**Metabolites in mouse hearts after ischemia/reperfusion (negative ion mode)**

Whole hearts were taken from mice after experimental cardiac ischemia/reperfusion, rinsed of blood and extracted with cold methanol for untargeted LC-MS metabolomics, here measured in negative ion mode. The animals carry floxed Trim47 alleles without Cre and serve as controls for a cardiomyocyte-specific Trim47 knockout. TRIM47 is an E3 ubiquitin ligase that is induced in cardiomyocytes during ischemia/reperfusion.

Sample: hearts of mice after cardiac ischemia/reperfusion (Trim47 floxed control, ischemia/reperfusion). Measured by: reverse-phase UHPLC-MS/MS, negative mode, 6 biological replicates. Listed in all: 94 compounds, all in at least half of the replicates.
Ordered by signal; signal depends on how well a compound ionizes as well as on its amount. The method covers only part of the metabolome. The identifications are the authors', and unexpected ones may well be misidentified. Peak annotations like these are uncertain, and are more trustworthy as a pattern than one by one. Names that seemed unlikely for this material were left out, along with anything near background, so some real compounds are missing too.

* Lactic acid
* Malic acid
* Tryptophan
* Fructose 1,6-bisphosphate
* Inosine
* FA 20:4
* 3-Hydroxybutyric acid
* Pantothenic acid
* Hypoxanthine
* FA 18:2
* Adrenic acid
* Pyruvic acid
* FA 20:3
* EPA
* 13-HODE
* Fumaric acid
* Palmitic acid
* gamma-Linolenic acid
* LPE 16:0
* AMP
* LPC 18:2
* LPE 18:2
* Histidine
* PG 16:0_18:1
* 12-HHTrE
* N-Acetylalanine
* Tyrosine
* Dimethylglycine
* FAD
* Ribulose 5-phosphate
* Serine
* Glyceraldehyde 3-phosphate
* N-Acetylaspartic acid
* Threonine
* Itaconic acid
* Uracil
* Glyceric acid
* Indoxyl sulfate
* Glutathione
* Creatine
* 2'-Deoxyinosine
* ADP
* Creatinine
* LPC 18:1
* Ribose 1-phosphate
* Uridine
* FA 16:1
* Cholesterol sulfate
* 3-Hydroxy-3-methylglutaric acid
* Ureidopropionic acid
* FMN
* Phenylacetylglycine
* Glycerol 3-phosphate
* Indolelactic acid
* Adenine
* Thymine
* 13-OxoODE
* p-Cresol sulfate
* Pyrophosphate
* Succinic acid
* S-Adenosylhomocysteine
* GMP
* Glu-Leu
* Arachidic acid
* Hexanoylglycine
* Indole-3-propionic acid
* Taurocholic acid
* FA 24:1
* Guanosine
* Phosphate
* Pyridoxal 5'-phosphate
* Citrulline
* Hippuric acid
* Glucose 6-phosphate
* UMP
* UDP-glucose
* PS 18:0_18:2
* UDP-N-acetylgalactosamine
* IMP
* Cholic acid
* LPC 14:0
* Carnosine
* Behenic acid
* Adenylosuccinic acid
* Pentadecanoic acid
* Myristic acid
* 4-Pyridoxic acid
* N-Acetylneuraminic acid
* Tauroursodeoxycholic acid
* GDP
* Thymidine
* PS 16:0_18:1
* cAMP
* Dephospho-CoA

Lactic acid dominates the list, and glycolytic intermediates such as fructose 1,6-bisphosphate, glyceraldehyde 3-phosphate and pyruvic acid are readily detected alongside TCA cycle acids like malate and fumarate. The purine breakdown products inosine and hypoxanthine rank high, consistent with nucleotide degradation in tissue that has been through ischemia. Negative ion mode favours organic acids, phosphorylated compounds and free fatty acids, and the rinsed heart may still hold some blood-borne compounds such as bile acids and gut-derived sulfates.